CL 66:3

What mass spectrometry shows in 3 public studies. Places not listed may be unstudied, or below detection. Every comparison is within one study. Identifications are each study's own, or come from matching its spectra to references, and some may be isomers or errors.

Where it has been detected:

- CHO-K1 cells (Cricetulus griseus)	1 study
- skin fibroblasts (Homo sapiens)	1 study
- RAW264.7 cells (Mus musculus)	1 study
- cultured cells (Mycolicibacterium smegmatis)	1 study